== Gln-Gly ==

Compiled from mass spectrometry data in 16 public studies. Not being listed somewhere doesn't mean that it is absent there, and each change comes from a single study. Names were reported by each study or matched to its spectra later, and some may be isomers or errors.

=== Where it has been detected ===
- salivary gland (Aedes aegypti) — 1 study
- whole organism (Caenorhabditis elegans) — 1 study
- leaf (Camellia sinensis) — 1 study
- cultured cells (Chromochloris zofingiensis) — 1 study
- root (Cucurbita pepo) — 1 study
- cecal contents (Gallus gallus) — 1 study
- feces (Mus musculus) — 1 study
- blood serum (Mus musculus) — 1 study
- hepatocellular carcinoma (Mus musculus) — 1 study
- NIH-3T3 cells (Mus musculus) — 1 study
- longissimus dorsi muscle (Oryctolagus cuniculus) — 1 study
- rhizome (Paris fargesii) — 1 study
- rhizome (Paris forrestii) — 1 study
- rhizome (Paris polyphylla var. yunnanensis) — 1 study
- cultured cells (Streptomyces virginiae) — 1 study

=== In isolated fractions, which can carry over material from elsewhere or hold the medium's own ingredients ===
- cultured cells, culture medium (Enterococcus faecium) — 1 study
- HepaRG cells, culture medium (Homo sapiens) — 1 study
- cultured cells, culture medium (Lacticaseibacillus rhamnosus) — 1 study

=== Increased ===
- confrontation culture with fungal pathogen vs KH13 grown alone — mycelium of Streptomyces strain KH13 (Streptomyces virginiae) scraped from CPDA plates — 1.7x (n=3)
- 10 µM tebufenpyrad vs DMSO control, 24 h — culture medium of human HepaRG cells — 2.3x (n=3)